3-Methyl-2-oxobutanoic acid

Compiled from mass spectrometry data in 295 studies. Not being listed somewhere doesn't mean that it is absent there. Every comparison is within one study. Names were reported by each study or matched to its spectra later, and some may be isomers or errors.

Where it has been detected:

- blood plasma (Homo sapiens): 28 studies
- blood serum (Mus musculus): 26 studies
- blood serum (Homo sapiens): 22 studies
- feces (Mus musculus): 19 studies
- feces (Homo sapiens): 18 studies
- urine (Homo sapiens): 6 studies
- cecal contents (Mus musculus): 6 studies
- liver (Mus musculus): 6 studies
- blood serum (Rattus norvegicus): 6 studies
- blood plasma (Mus musculus): 5 studies
- blood plasma (Rattus norvegicus): 5 studies
- blood (Homo sapiens): 4 studies
- blood serum (Bos taurus): 3 studies
- gastrocnemius muscle (Mus musculus): 3 studies
- cultured cells (Salmonella enterica): 3 studies
- blood plasma (Bos taurus): 2 studies
- blood serum (Gallus gallus): 2 studies
- cerebrospinal fluid (Homo sapiens): 2 studies
- breast milk (Homo sapiens): 2 studies
- intestinal contents (Larimichthys crocea): 2 studies
- blood plasma (Ovis aries): 2 studies
- cultured cells (Saccharomyces cerevisiae): 2 studies
- whey (Acetobacter fabarum with Lactococcus lactis with Bos taurus): 1 study
- whey (Acetobacter ghanensis with Lactococcus lactis with Bos taurus): 1 study
- leaf (Amaranthus caudatus): 1 study
- leaf (Amaranthus cruentus): 1 study
- leaf (Amaranthus hypochondriacus): 1 study
- cell suspension culture (Arabidopsis thaliana): 1 study
- mycelium (Aspergillus fumigatus): 1 study
- midgut (Bombyx mori): 1 study
- whole larva (Bombyx mori): 1 study
- lung (Bos grunniens): 1 study
- feces (Bos taurus): 1 study
- jejunal contents (Bos taurus): 1 study
- rectal contents (Bos taurus): 1 study
- rumen fluid (Bos taurus): 1 study
- colostrum (Bos taurus): 1 study
- milk (Bos taurus): 1 study
- mammary gland (Bos taurus): 1 study
- mesophyll cells (Brassica napus): 1 study
- leaf (Camelina sativa): 1 study
- blood serum (Canis lupus familiaris): 1 study
- rumen fluid (Capra hircus): 1 study
- rectal contents (Capra hircus): 1 study
- blood serum (Capra hircus): 1 study
- feces (Cervus elaphus): 1 study
- pistil (Clematis): 1 study
- hypocotyl (Cucurbita moschata): 1 study
- root (Cucurbita pepo): 1 study
- larva (Danio rerio): 1 study
- whole body (Drosophila melanogaster): 1 study
- head (Drosophila melanogaster): 1 study
- muscle (Drosophila melanogaster): 1 study
- intestine (Eleutheronema tetradactylum): 1 study
- leaf (Epimedium brevicornu): 1 study
- leaf (Epimedium brevicornu with Aspergillus cristatus): 1 study
- epidermis (Epinephelus fuscoguttatus x Epinephelus lanceolatus): 1 study
- cultured cells (Escherichia coli): 1 study
- feces (Felis catus): 1 study
- ileal contents (Gallus gallus): 1 study
- cecal contents (Gallus gallus): 1 study
- mycelium (Glomerella cingulata): 1 study
- hypocotyl (Glycine max with Rhizoctonia solani): 1 study
- HEK293 cells (Homo sapiens): 1 study
- saliva (Homo sapiens): 1 study
- HONE-1 cells (Homo sapiens): 1 study
- HCCLM3 cells (Homo sapiens): 1 study
- nasal lavage fluid (Homo sapiens): 1 study
- bronchoalveolar lavage fluid (Homo sapiens with Mycoplasma pneumoniae): 1 study
- HCT116 cells (Homo sapiens): 1 study
- H1792 cells (Homo sapiens): 1 study
- colostrum (Homo sapiens): 1 study
- HK-2 cells (Homo sapiens): 1 study
- U2OS cells (Homo sapiens): 1 study
- dried blood spot (Homo sapiens): 1 study
- synovial fluid (Homo sapiens): 1 study
- seminal plasma (Homo sapiens): 1 study
- A549 cells (Homo sapiens): 1 study
- A549 cells (Homo sapiens with Alphainfluenzavirus influenzae): 1 study
- bronchial epithelial lining fluid (Homo sapiens): 1 study
- sputum (Homo sapiens): 1 study
- Ramos cells (Homo sapiens): 1 study
- skin (Homo sapiens): 1 study
- patient-derived xenograft tumor (Homo sapiens with Mus musculus): 1 study
- breast tumor (Homo sapiens): 1 study
- cerebrospinal fluid (Homo sapiens with Trypanosoma brucei): 1 study
- blood plasma (Homo sapiens with Trypanosoma brucei): 1 study
- oropharynx (Homo sapiens): 1 study
- semen (Homo sapiens): 1 study
- MCF-7 cells (Homo sapiens): 1 study
- MDA-MB-231 cells (Homo sapiens): 1 study
- HSC-3 cells (Homo sapiens): 1 study
- red blood cells (Homo sapiens): 1 study
- Lu-139 xenograft tumor (Homo sapiens with Mus musculus): 1 study
- xenograft tumor (Homo sapiens with Mus musculus): 1 study
- glioblastoma xenograft (Homo sapiens with Mus musculus): 1 study
- pancreas (Homo sapiens): 1 study
- ISE6 cells (Ixodes scapularis): 1 study
- ISE6 cells (Ixodes scapularis with Anaplasma phagocytophilum): 1 study
- ISE6 cells (Ixodes scapularis with Borrelia burgdorferi): 1 study
- ISE6 cells (Ixodes scapularis with Rickettsia buchneri): 1 study
- cultured cells (Komagataella phaffii): 1 study
- fermented milk (Lactococcus lactis with Bos taurus): 1 study
- whey (Lactococcus lactis with Bos taurus): 1 study
- shoot (Lavandula angustifolia): 1 study
- seed (Medicago truncatula): 1 study
- cultured cells (Mesotaenium endlicherianum): 1 study
- hippocampus (Mus musculus): 1 study
- feces (Mus musculus with Chlamydia muridarum): 1 study
- heart left ventricle (Mus musculus): 1 study
- feces (Mus musculus with Rhizopus microsporus): 1 study
- BV-2 cells (Mus musculus): 1 study
- colon contents (Mus musculus): 1 study
- lung (Mus musculus): 1 study
- heart (Mus musculus): 1 study
- brown adipocytes (Mus musculus): 1 study
- intestinal contents (Mus musculus): 1 study
- intestinal contents (Mus musculus with Escherichia coli): 1 study
- stomach (Mus musculus): 1 study
- epididymal white adipose tissue (Mus musculus): 1 study
- skeletal muscle (Mus musculus): 1 study
- visceral white adipose tissue (Mus musculus): 1 study
- urine (Mus musculus): 1 study
- embryonic stem cells (Mus musculus): 1 study
- prostate (Mus musculus): 1 study
- placenta (Mus musculus): 1 study
- fetal serum (Mus musculus): 1 study
- quadriceps muscle (Mus musculus): 1 study
- embryonic fibroblasts (Mus musculus): 1 study
- induced renal tubular epithelial cells (Mus musculus): 1 study
- mIMCD-3 cells (Mus musculus): 1 study
- striatum (Mus musculus): 1 study
- blood serum (Mus musculus with Babesia microti): 1 study
- leaf (Nicotiana tabacum): 1 study
- blood plasma (Oryctolagus cuniculus): 1 study
- grain (Oryza sativa): 1 study
- rumen fluid (Ovis aries): 1 study
- colonic contents (Ovis aries): 1 study
- longissimus dorsi muscle (Ovis aries): 1 study
- feces (Ovis aries): 1 study
- blood serum (Ovis aries): 1 study
- rumen contents (Ovis aries): 1 study
- gill (Penaeus vannamei): 1 study
- hepatopancreas (Penaeus vannamei): 1 study
- leaf (Populus deltoides): 1 study
- phloem (Populus deltoides): 1 study
- cultured cells (Prochlorococcus marinus): 1 study
- feces (Rattus norvegicus): 1 study
- cecal contents (Rattus norvegicus): 1 study
- hepatocytes (Rattus norvegicus): 1 study
- NRK-49F cells (Rattus norvegicus): 1 study
- intestine (Seriola dumerili): 1 study
- leaf (Solanum tuberosum): 1 study
- cultured cells (Staphylococcus aureus): 1 study
- cultured cells (Streptococcus pneumoniae): 1 study
- cultured cells (Streptomyces clavuligerus): 1 study
- cultured cells (Streptomyces virginiae): 1 study
- blood serum (Sus scrofa): 1 study
- biceps femoris muscle (Sus scrofa): 1 study
- milk (Sus scrofa): 1 study
- liver (Sus scrofa): 1 study
- feces (Sus scrofa): 1 study
- jejunal contents (Sus scrofa): 1 study
- cultured cells (Synechococcus sp.): 1 study
- cultured cells (Tetraselmis chuii): 1 study
- anther (Triticum aestivum with Fusarium graminearum): 1 study
- bloodstream form (Trypanosoma brucei): 1 study
- cultured cells (Yarrowia lipolytica): 1 study
- compost (microbial community): 1 study
- rhizosphere soil (microbial community with Solanum lycopersicum): 1 study
- rhizosphere soil (microbial community with Solanum lycopersicum with Ralstonia solanacearum): 1 study
- compost (microbial community with Agaricus bisporus): 1 study
- supragingival dental plaque (microbial community with Homo sapiens): 1 study

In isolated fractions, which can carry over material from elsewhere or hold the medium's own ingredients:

- cultured cells, culture medium (Aspergillus fumigatus): 1 study
- cultured cells, culture medium (Bacillus sp. HC-1): 1 study
- cultured cells, culture medium (Bacillus subtilis): 1 study
- duodenum, mucus (Camelus bactrianus): 1 study
- jejunum, mucus (Camelus bactrianus): 1 study
- ileum, mucus (Camelus bactrianus): 1 study
- cultured cells, culture medium (Enterococcus faecalis): 1 study
- cultured cells, outer membrane vesicles (Escherichia coli): 1 study
- culture medium (Escherichia coli): 1 study
- seawater, dissolved metabolites (Gorgonia ventalina): 1 study
- Ect1/E6E7 cells, culture medium (Homo sapiens): 1 study
- Ect1/E6E7 cells, culture medium (Homo sapiens with Gardnerella vaginalis): 1 study
- Ect1/E6E7 cells, culture medium (Homo sapiens with Lactobacillus crispatus): 1 study
- End1/E6E7 cells, culture medium (Homo sapiens): 1 study
- End1/E6E7 cells, culture medium (Homo sapiens with Gardnerella vaginalis): 1 study
- End1/E6E7 cells, culture medium (Homo sapiens with Lactobacillus crispatus): 1 study
- VK2/E6E7 cells, culture medium (Homo sapiens): 1 study
- VK2/E6E7 cells, culture medium (Homo sapiens with Gardnerella vaginalis): 1 study
- VK2/E6E7 cells, culture medium (Homo sapiens with Lactobacillus crispatus): 1 study
- glioblastoma stem cells, culture medium (Homo sapiens): 1 study
- glioblastoma stem cells, culture medium (Homo sapiens with Rattus norvegicus): 1 study
- gastric cancer organoids, culture medium (Homo sapiens): 1 study
- cultured cells, culture medium (Lacticaseibacillus rhamnosus): 1 study
- cultured cells, outer membrane vesicles (Lactococcus lactis): 1 study
- cultured cells, culture medium (Leucobacter sp. HA-1 with Bacillus sp. HC-1): 1 study
- cultured cells, culture medium (Leucobacter sp. HA-1 with Gordonia sp. HAEJ-1): 1 study
- cultured cells, culture medium (Morganella morganii): 1 study
- MSIE cells, culture medium (Mus musculus): 1 study
- adipocytes differentiated from stromal vascular cells, culture medium (Mus musculus): 1 study
- root, root exudates (Musa acuminata): 1 study
- seawater, dissolved metabolites (Plexaura homomalla): 1 study
- seawater, dissolved metabolites (Porites astreoides): 1 study
- cultured cells, culture medium (Prochlorococcus marinus): 1 study
- cultured cells, culture medium (Proteus mirabilis): 1 study
- cultured cells, culture medium (Providencia stuartii): 1 study
- seawater, dissolved metabolites (Pseudodiploria strigosa): 1 study
- seawater, dissolved metabolites (Ramicrusta textilis): 1 study
- brain organoids, culture medium (Rattus norvegicus): 1 study
- cultured cells, culture medium (Rhizopus microsporus): 1 study
- seawater, dissolved metabolites (Siderastrea siderea): 1 study
- coral reef seawater, dissolved organic matter (microbial community): 1 study
- gut microbiome culture, culture medium (microbial community): 1 study
- seawater, dissolved metabolites (microbial community): 1 study

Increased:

- serum-free medium conditioned for 24 h on white adipocytes differentiated in culture from adipose stromal vascular cells of C57BL/6J mice | forskolin (1 µM, days 5–6 of differentiation) vs untreated | 1.6x (n=3)
- whole blood of healthy young human volunteers | 34 h vs 10 h fasting | 2x (n=4)
- whole blood of healthy young human volunteers | 58 h vs 10 h fasting | 2.5x (n=4)
- blood plasma of healthy young human volunteers | 34 h vs 10 h fasting | 1.8x (n=4)
- blood plasma of healthy young human volunteers | 58 h vs 10 h fasting | 2.7x (n=4)
- blood serum of adults | anemia of chronic renal failure vs healthy controls | 3.3x (n=20)
- venous blood serum of healthy adult men | after maximal exercise vs at rest, endurance athletes | 2x (n=11)
- venous blood serum of healthy adult men | after maximal exercise vs at rest, sprinters | 1.5x (n=8)
- cecal contents of mice | intestinal Muc2 knockout vs wild type, both with cerulein-induced acute pancreatitis | 1.5x (n=5)
- culture supernatant of 1/10 LB medium supplemented with Bacillus sp. HC-1 cell-lysate supernatant | Leucobacter sp. HA-1 grown vs uninoculated, in medium with Bacillus sp. HC-1 lysate | 11x (n=3)
- culture supernatant of 1/10 LB medium supplemented with Gordonia sp. HAEJ-1 cell-lysate supernatant | Leucobacter sp. HA-1 grown vs uninoculated, in medium with Gordonia sp. HAEJ-1 lysate | 22x (n=3)
- Streptococcus pneumoniae D39 cells grown in chemically defined medium | manganese stress vs untreated | 24x (n=6)
- Streptococcus pneumoniae D39 cells grown in chemically defined medium | spxB lctO double mutant vs wild type | 14x (n=6)
- spent culture medium of axenic Prochlorococcus cultures | MIT9313 (LLIV) vs MIT9301 (HLII), both at 10 µmol photons/m2/s | 5.9x (n=3)
- Mesotaenium endlicherianum SAG 12.97 cells grown on solid medium | UV-B for 3 h vs control light at 3 h | 2.5x (n=3)
- Mesotaenium endlicherianum SAG 12.97 cells grown on solid medium | 3 h UV-B vs control light, at 4 h | 3.9x (n=3)
- Mesotaenium endlicherianum SAG 12.97 cells grown on solid medium | 3 h UV-B vs control light, at 5 h | 2.7x (n=3)
- Mesotaenium endlicherianum SAG 12.97 cells grown on solid medium | 3 h UV-B vs control light, at 6 h | 3x (n=3)
- epididymal white adipose tissue of adult male C57BL/6J mice | high-fat diet vs standard diet, wild type | 4.1x (n=5)
- feces of Gansu red deer (Cervus elaphus kansuensis) | wild vs captive red deer | 2.6x (n=6)
- human feces | inflammatory bowel disease vs healthy controls | 5.2x (n=43)
- Epimedium brevicornu leaf material for solid-state fermentation | after vs before solid-state fermentation with Aspergillus cristatus | 12x (n=3)
- leaves of 2-month-old greenhouse-grown Amaranthus cruentus plants | cultivar Hopi Red Dye vs Golden Giant | 1.7x (n=3)
- lenses of wild-type C57BL/6J mice | postnatal day 3 vs embryonic day 18 | 2.3x (n=4)
- red blood cells separated from blood of healthy young human volunteers | 34 h vs 10 h fasting | 2x (n=4)
- red blood cells separated from blood of healthy young human volunteers | 58 h vs 10 h fasting | 2.3x (n=4)
- roots of Cucurbita pepo cv. Xinhu 105 seedlings | hydrogen-rich water vs water, both with 200 mM NaCl (1 day) | 1.6x (n=3)

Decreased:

- serum of female BALB/c mice | Babesia microti infection, 9 days vs non-infected | 1.8x (n=8)
- mycelium of Streptomyces strain KH13 (Streptomyces virginiae) scraped from CPDA plates | confrontation culture with fungal pathogen vs KH13 grown alone | 1.8x (n=3)
- LB broth culture supernatant for Sphingomonas paucimobilis | Sphingomonas paucimobilis-conditioned vs uninoculated LB medium | 1.7x (n=3)
- Streptococcus pneumoniae D39 cells grown in chemically defined medium | zinc stress vs untreated | 1.6x (n=6)
- Mesotaenium endlicherianum SAG 12.97 cells grown on solid medium | UV-B for 0.5 h vs control light at 0.5 h | 2.6x (n=3)
- Mesotaenium endlicherianum SAG 12.97 cells grown on solid medium | UV-B for 1 h vs control light at 1 h | 3x (n=3)
- DMEM/F12 culture medium | E. coli-conditioned vs fresh DMEM/F12 medium | 1.8x (n=5)
- feces of mice | cefoperazone in drinking water vs clean water | 2.7x (n=5)
- feces of mice | non-absorbable antibiotics vs saline, both after total lung irradiation | 4x (n=6)
- feces of male BALB/c mice | paeonol 50 mg/kg vs vehicle, both with 3% DSS colitis | 1.5x (n=7)
- feces of male BALB/c mice | paeonol 100 mg/kg vs vehicle, both with 3% DSS colitis | 1.5x (n=8)
- feces of male BALB/c mice | sulfasalazine 500 mg/kg vs vehicle, both with 3% DSS colitis | 1.7x (n=8)
- feces of female C57BL/6J mice | antibiotic treatment vs untreated | 3.5x (n=8)
- leaves of young glasshouse-grown Camelina sativa plants from a diversity panel of accessions | drought (15–20% soil water content) vs well-watered, same accessions | 2.3x (n=34)
- liver of male C57BL/6J mice | carbon tetrachloride-induced acute liver injury vs olive oil control | 3.2x (n=7)
- liver tissue of mice with MAFLD-associated hepatocellular carcinoma | intermittent fasting vs control | 2.6x (n=5)
- human MCF-7 breast cancer cells | methylation-defective PKM2 (3RK) vs wild-type PKM2, both re-expressed in PKM2 knockout cells | 1.9x (n=4)
- dorsolateral prostate lobes of 24-week-old FVB mice | Hi-MYC vs wild type, both on control diet | 2x (n=6)
- roots of Cucurbita pepo cv. Xinhu 105 seedlings | 200 mM NaCl vs water (1 day) | 2.2x (n=3)
- skin biopsies from the lower leg of older human adults | chronic venous ulcer edge vs unwounded skin | 2.1x (n=9)

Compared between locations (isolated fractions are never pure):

- Mus musculus | induced renal tubular epithelial cells vs the embryonic fibroblasts they were reprogrammed from, both untreated | 4.1x higher (n=3)